Title: Brain metabolite levels in aged mice over 12 weeks after distal middle cerebral artery occlusion, with sham, naive and young controls

Aged male C57BL/6J mice underwent distal middle cerebral artery occlusion, a focal cortical stroke, or sham surgery. Tissue spanning cortex, hippocampus and thalamus was sampled next to the lesion (ipsilateral) and from the matching region of the opposite hemisphere (contralateral) at 1 day and at 2, 4, 8 and 12 weeks. Unoperated aged and 7-month-old mice serve as baselines. Metabolites were measured by untargeted liquid chromatography with tandem mass spectrometry.

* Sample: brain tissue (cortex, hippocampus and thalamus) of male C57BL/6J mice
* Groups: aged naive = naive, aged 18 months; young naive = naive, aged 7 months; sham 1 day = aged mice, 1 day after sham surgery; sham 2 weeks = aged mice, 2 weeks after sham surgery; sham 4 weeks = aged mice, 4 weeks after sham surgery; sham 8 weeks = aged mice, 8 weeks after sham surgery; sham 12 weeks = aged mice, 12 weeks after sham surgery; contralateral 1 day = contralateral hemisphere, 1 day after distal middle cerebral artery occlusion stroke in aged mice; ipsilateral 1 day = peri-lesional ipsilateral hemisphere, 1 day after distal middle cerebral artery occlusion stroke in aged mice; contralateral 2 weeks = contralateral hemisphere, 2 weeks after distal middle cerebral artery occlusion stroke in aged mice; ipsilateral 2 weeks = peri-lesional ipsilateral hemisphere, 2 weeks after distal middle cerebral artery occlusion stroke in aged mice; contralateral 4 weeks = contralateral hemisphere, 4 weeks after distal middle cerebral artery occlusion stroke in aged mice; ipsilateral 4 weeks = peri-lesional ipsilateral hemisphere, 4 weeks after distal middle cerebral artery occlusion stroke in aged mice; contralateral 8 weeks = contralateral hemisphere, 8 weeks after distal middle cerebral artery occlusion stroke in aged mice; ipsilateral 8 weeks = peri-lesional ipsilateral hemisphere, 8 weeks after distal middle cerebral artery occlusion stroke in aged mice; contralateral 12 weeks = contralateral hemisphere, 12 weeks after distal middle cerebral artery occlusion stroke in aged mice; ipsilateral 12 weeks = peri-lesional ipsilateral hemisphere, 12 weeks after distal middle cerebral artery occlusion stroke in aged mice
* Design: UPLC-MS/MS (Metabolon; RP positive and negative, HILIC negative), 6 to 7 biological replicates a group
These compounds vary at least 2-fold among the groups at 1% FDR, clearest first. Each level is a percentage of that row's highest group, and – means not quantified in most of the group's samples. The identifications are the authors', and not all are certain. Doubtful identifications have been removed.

Metabolite	aged naive	young naive	sham 1 day	sham 2 weeks	sham 4 weeks	sham 8 weeks	sham 12 weeks	contralateral 1 day	ipsilateral 1 day	contralateral 2 weeks	ipsilateral 2 weeks	contralateral 4 weeks	ipsilateral 4 weeks	contralateral 8 weeks	ipsilateral 8 weeks	contralateral 12 weeks	ipsilateral 12 weeks
Maltotriose	3	3	10	3	12	11	4	7	100	7	26	3	15	7	18	3	6
N1-Acetylspermidine	20	14	29	21	20	20	24	29	100	26	43	22	28	23	26	24	26
Putrescine	25	17	27	26	21	25	28	28	100	34	92	26	39	24	38	29	39
Maltose	10	5	6	7	15	10	8	8	100	7	21	7	18	9	18	6	7
Ophthalmic acid	35	35	100	19	31	30	27	56	77	28	33	32	31	26	27	33	33
Methyl glucopyranoside	35	22	25	23	62	30	21	28	76	21	43	71	100	29	43	20	26
N-Acetyl-beta-alanine	38	31	46	29	33	29	34	50	100	40	54	33	38	36	34	34	35
Stearoyl ethanolamide	17	14	15	18	15	15	17	21	100	17	21	15	19	17	16	19	19
Glucose	8	9	16	9	19	14	10	13	100	12	37	16	43	13	33	11	17
2-Aminooctanoic acid	24	15	100	47	22	26	40	46	52	22	28	18	18	19	19	25	24
N-Acetylputrescine	29	31	30	33	30	26	30	33	97	38	100	30	51	29	39	33	41
HexCer 18:0;O2/18:0 (tentative)	26	100	29	17	30	26	21	26	25	27	24	29	21	23	23	23	21
Betonicine	51	49	24	49	76	58	53	41	54	57	71	73	100	61	82	48	56
CAR 18:2 (tentative)	34	30	71	26	30	30	37	40	100	34	33	37	33	29	23	36	34
Stachydrine	54	39	25	56	51	46	61	23	93	56	100	67	85	55	87	46	61
Galactosylhydroxylysine	49	44	47	49	49	47	52	52	48	58	100	54	90	53	76	57	68
Indolelactic acid	16	20	24	14	18	17	15	21	100	15	24	17	21	16	18	14	14
Galactose 1-phosphate	9	14	36	14	30	19	17	21	100	20	60	21	47	18	45	13	28
Guanidoacetic acid	36	50	35	42	48	46	39	38	100	47	53	49	53	48	56	38	46
Mannose 6-phosphate	10	16	33	14	38	29	24	18	100	27	80	28	79	25	76	16	44
Phenol sulfate	57	24	58	46	47	33	44	34	69	62	78	99	100	17	24	42	42
Trigonelline	43	43	35	47	40	38	45	38	62	63	100	46	56	45	65	38	49
N-Glycolylneuraminic acid	22	62	40	50	36	30	56	45	100	61	90	39	43	42	42	48	48
Homocitrulline	63	28	100	51	63	38	54	63	86	51	63	74	76	31	33	43	45
CAR 22:4 (tentative)	48	37	23	28	33	16	45	15	24	25	26	100	95	39	29	51	53
CAR 18:3 (tentative)	43	31	71	31	39	33	44	47	100	42	44	40	38	33	28	36	40
3-Methylhistidine	59	23	100	58	46	54	68	87	75	58	72	44	46	38	40	63	62
S-Lactoylglutathione	35	56	59	17	47	58	44	30	72	38	93	47	97	42	100	35	89
Hypotaurine	53	48	36	50	55	48	58	42	92	56	100	65	72	48	62	53	63
epsilon-(gamma-Glutamyl)lysine	39	37	43	41	44	39	44	37	81	46	100	46	84	37	60	40	56
Pi-Methylimidazoleacetic acid	65	33	97	58	42	62	68	100	91	51	50	47	41	43	41	53	47
Uric acid	44	33	45	42	40	36	40	44	100	42	83	50	76	41	61	41	52
5-Aminovaleric acid betaine	48	30	38	55	46	49	41	42	41	72	100	49	54	49	56	48	54
LPE P-18:1 (tentative)	77	45	76	79	72	75	87	74	73	79	98	76	100	83	93	87	96
2'-O-Methylcytidine	56	81	54	38	57	54	44	56	100	43	37	65	48	51	40	45	37
Heptadecanoyl ethanolamide (tentative)	38	33	27	34	28	35	39	33	100	36	41	37	45	33	35	38	43
Glucose 6-phosphate	30	32	41	33	51	39	34	35	100	37	85	45	78	36	75	36	50
Fructose	31	31	35	26	45	36	25	40	100	39	61	38	59	35	54	30	35
3-Ureidopropionic acid	29	60	51	26	37	35	28	46	100	32	46	36	43	29	36	34	30
2-Hydroxybutyric acid or 2-Hydroxyisobutyric acid	48	57	100	48	56	49	51	66	85	51	58	54	56	50	50	47	50
CAR 6:0;OH	48	49	49	38	45	37	48	52	83	67	100	56	70	46	60	51	55
Sulfate (tentative)	53	42	61	28	48	44	51	48	100	64	79	58	71	50	67	47	50
1-Methylhistidine	55	27	100	70	44	68	51	82	88	46	91	48	79	32	64	57	47
Trimethylamine N-oxide	47	90	34	53	83	70	55	35	53	83	82	95	100	77	95	46	54
Methylsuccinic acid	42	31	55	33	33	35	39	46	50	44	100	40	57	36	42	41	51
N-Acetyl-1-methylhistidine (tentative)	48	36	74	43	41	45	51	80	100	46	50	51	56	38	32	41	37
Cystathionine	69	43	58	69	60	67	74	59	100	68	90	68	85	68	73	71	77
Palmitoylethanolamide	42	42	37	41	38	45	43	50	100	43	44	44	49	46	42	48	45
CAR 22:1 (tentative)	55	31	46	54	49	37	50	43	100	61	84	54	66	42	43	55	53
CAR 4:0;OH	69	84	64	45	60	43	59	60	76	72	77	99	100	66	68	69	74
CAR 5:0	40	44	56	43	42	42	47	43	54	64	100	49	54	43	54	44	48
CAR 18:1;OH	55	47	65	63	42	43	67	60	100	60	84	63	74	52	53	67	63
2-Hydroxystearic acid	39	54	36	41	33	35	40	40	100	34	39	27	50	36	41	51	39
CAR 18:0	66	49	57	59	48	47	68	57	100	60	81	60	79	58	58	75	72
2-Aminoadipic acid	44	67	35	40	51	44	29	40	100	49	49	49	50	45	53	40	45
CAR 22:6 (tentative)	36	36	55	46	44	51	43	44	65	65	100	39	55	47	57	37	41
CAR 16:0;OH	53	50	57	65	43	50	61	55	100	60	87	52	68	49	54	63	71
3-Amino-2-piperidone	48	100	35	52	59	71	30	31	38	94	88	49	48	58	65	37	39
Gluconic acid	44	40	51	34	53	47	37	42	100	55	63	45	51	49	54	41	47
SM 33:1;O2 (tentative)	57	47	66	71	52	68	69	61	54	60	87	52	94	52	88	75	100
Hexose diphosphate	40	37	58	47	51	57	49	54	100	58	81	50	94	55	88	42	64
2-Hydroxybehenic acid	53	41	42	56	49	47	56	49	45	55	100	52	91	59	92	54	82
DG 18:2_20:4 (tentative)	49	45	88	41	50	47	57	83	100	41	49	58	56	41	55	54	49
Saccharopine	48	66	58	43	51	45	44	58	100	66	82	56	53	47	53	55	50
CAR 12:1	54	25	72	44	38	38	63	47	64	72	100	44	47	36	38	49	54
Cerebronic acid (tentative)	53	61	49	59	54	53	63	46	47	52	90	57	96	62	100	59	80
Bilirubin	57	42	66	49	52	56	57	63	100	65	90	54	64	59	53	73	58
Sedoheptulose	51	41	55	32	58	50	46	48	64	40	74	61	100	58	83	58	64
CAR 20:0 (tentative)	57	43	44	56	38	44	57	48	90	63	100	51	70	54	63	66	69
CAR 20:4	52	52	57	67	52	43	73	46	50	57	76	80	100	60	64	71	80
3-Hydroxybutyric acid	72	80	100	42	57	45	66	61	71	42	42	67	57	51	45	69	62
Homoarginine	62	41	69	49	57	41	53	56	64	61	100	53	80	39	49	66	73
LPC 24:0	48	55	46	57	44	53	60	50	52	58	67	53	73	63	91	61	100
gamma-Glu-Val	53	58	64	46	60	55	50	68	100	46	62	60	64	51	56	53	50
Leu-Ala	41	60	53	47	39	38	45	38	46	68	100	68	97	55	68	43	64
2-Phosphoglyceric acid	24	27	46	27	43	43	37	43	100	62	40	23	35	34	52	36	42
Lanthionine	60	34	56	64	49	63	67	59	100	60	68	59	66	56	60	70	66
CAR 4:0	48	44	69	46	45	30	50	33	60	62	100	66	70	47	59	61	79
CAR 20:2 (tentative)	68	61	63	43	49	35	68	47	100	47	40	75	72	47	40	70	63
CAR 20:3 (tentative)	66	58	58	54	52	41	63	39	64	55	62	86	100	64	64	76	83
Cer 18:0;O2/18:0 (tentative)	42	100	70	38	73	51	34	60	88	44	53	65	57	42	39	36	32
Cer 38:1;O2 (tentative)	50	100	71	36	68	53	38	59	63	49	53	60	50	47	35	42	33
CAR 8:0;OH	46	40	52	35	36	35	50	48	69	59	100	44	60	46	51	47	53
Glutaric acid	48	73	42	32	41	39	26	50	100	48	38	42	38	44	43	42	41
SM 38:0;O2 (tentative)	51	100	71	39	73	52	44	55	42	66	54	69	43	49	43	44	43
6-Phosphogluconic acid	42	42	94	48	86	87	40	38	76	88	100	49	64	69	82	42	47
CAR 10:0;OH	44	38	60	39	42	43	50	49	77	68	100	51	51	46	46	47	47
EPA	44	74	45	62	52	65	71	20	44	36	100	39	83	47	92	70	61
CAR 10:0	39	25	63	40	42	35	56	48	66	76	100	46	44	41	49	36	51
beta-Citrylglutamic acid	64	58	62	48	71	59	59	53	41	62	100	67	91	55	78	53	62
Oleoyl ethanolamide	45	47	36	44	39	44	45	50	100	44	42	47	49	48	42	50	42
Imidazolepropionic acid	39	100	31	64	47	50	51	44	55	67	60	44	43	70	57	49	46
CAR 20:1 (tentative)	69	47	57	62	46	46	66	52	100	61	73	66	74	55	52	74	65
2-Hydroxyadipic acid	57	89	51	35	50	43	34	59	100	59	59	49	56	48	49	48	43
S-Methylcysteine	64	54	95	49	54	54	69	86	100	64	53	57	42	51	44	53	68
PC 18:0_18:0	62	100	74	39	88	65	53	63	56	84	60	88	54	65	46	50	55
MG 16:1 (tentative)	49	57	45	61	54	75	56	33	40	49	92	45	100	59	81	79	58
Xanthosine 5'-monophosphate	50	31	73	22	64	100	88	83	36	37	58	42	35	57	63	40	63
Galactose 6-phosphate	58	52	62	75	63	76	69	49	77	83	94	62	86	75	100	57	71
CAR 14:1 (tentative)	59	49	83	58	47	55	64	65	100	74	92	48	51	56	55	58	62
N5-Acetylornithine	57	55	68	71	70	51	59	69	100	62	75	75	82	48	56	49	48
N1-Methyl-2-pyridone-5-carboxamide	44	41	69	67	57	73	52	51	63	75	100	55	62	62	70	58	52
N-Acetyl-S-(3-hydroxypropyl)cysteine	38	83	45	32	53	51	44	35	100	50	58	46	40	35	36	39	34
SM 18:0;O2/22:0 (tentative)	48	100	57	29	52	46	30	36	26	30	42	44	33	27	29	35	27
CAR 10:1	54	50	74	46	68	42	64	57	55	80	100	60	68	36	36	51	57
6-Oxopiperidine-2-carboxylic acid	69	100	51	46	72	57	42	60	81	66	59	49	55	65	54	60	50
Mead acid	51	74	52	100	43	82	68	27	34	53	88	42	97	66	91	85	48
3-Phosphoglyceric acid	54	56	88	63	63	70	54	67	100	68	56	48	49	51	66	47	53
Pipecolic acid	54	64	61	51	51	64	54	69	100	53	64	56	54	58	56	47	48
SM 18:1;O2/24:0	52	100	64	34	67	59	45	58	45	60	56	67	51	58	49	49	46
5-Hydroxylysine	50	100	34	63	47	47	49	42	76	61	69	56	60	62	52	54	56
2-Hydroxyeicosanoic acid (tentative)	45	48	43	47	40	53	57	37	38	38	100	41	95	55	72	66	61
CAR 3:0	71	71	65	70	63	48	84	49	57	89	100	76	83	68	85	82	99
Phosphoenolpyruvic acid	50	57	91	58	62	69	51	62	100	68	58	48	49	48	60	49	48
Histamine	50	41	41	47	75	47	50	38	58	69	100	50	56	52	48	49	67
Adenosine 3',5'-diphosphate	62	62	63	44	60	68	46	57	44	52	80	76	100	66	86	59	58
DG 18:2_22:6 (tentative)	58	58	42	45	60	32	68	77	84	58	53	100	81	74	56	51	69
Cysteinylglycine disulfide (tentative)	89	62	37	73	41	55	90	100	55	52	43	56	46	54	34	66	61
3-Hydroxyadipic acid	62	64	100	55	60	57	64	57	70	67	87	41	57	58	64	53	62
Acetyl-CoA	84	75	100	52	86	87	61	64	49	83	90	83	88	98	84	72	61
Acetylcholine	57	39	59	51	77	65	59	71	49	58	100	54	47	59	55	53	46
Thymidine	58	61	100	47	64	53	54	69	59	55	65	64	60	46	50	44	46
PE 16:0_16:0 (tentative)	60	100	92	45	95	68	53	73	64	58	62	80	75	57	58	62	53
SM 36:0;O2 (tentative)	60	100	69	45	81	57	51	57	57	74	66	70	54	55	70	45	62
Glycerol 3-phosphate	90	56	100	40	73	97	60	40	40	61	78	79	62	91	72	88	53
NMN	85	60	89	71	69	86	78	100	92	71	65	60	42	72	50	79	64
Sedoheptulose 7-phosphate	63	40	59	40	62	58	56	70	61	44	81	69	100	67	87	71	70
Xanthosine	57	54	54	65	48	63	100	53	71	49	64	45	53	54	48	46	68
Biopterin	64	52	57	100	66	40	61	65	54	51	77	61	50	56	52	55	59
FA 16:2	51	52	100	51	52	52	58	50	71	42	63	54	64	45	50	57	45
12-HHTrE	72	77	57	85	42	55	100	88	51	52	53	72	89	65	84	89	93
3'-Dephospho-acetyl-CoA	70	88	83	56	84	100	67	49	48	77	87	70	81	93	85	77	71
LacCer 18:1;O2/20:0 (tentative)	70	56	100	54	81	68	63	59	63	78	58	95	57	63	46	59	45
NAE 24:1 (tentative)	71	46	66	94	45	78	81	64	82	71	80	63	67	69	98	100	84
1-Methyladenine	82	83	73	45	74	66	73	100	93	72	85	75	70	83	69	51	72
Leu-Gln (tentative)	67	77	55	58	62	50	58	72	70	77	86	63	100	67	66	48	97

Peri-lesional tissue at 1 day peaks in the glycogen breakdown products maltose and maltotriose, and in glucose, several hexose phosphates, putrescine and uric acid, while N-acetylputrescine is high at 1 day and peaks at 2 weeks. Many of these stay above the contralateral and sham levels at 2 to 12 weeks, though at lower levels. The young group peaks in several saturated sphingolipids, among them a sphinganine-based ceramide, a hexosylceramide and sphingomyelins.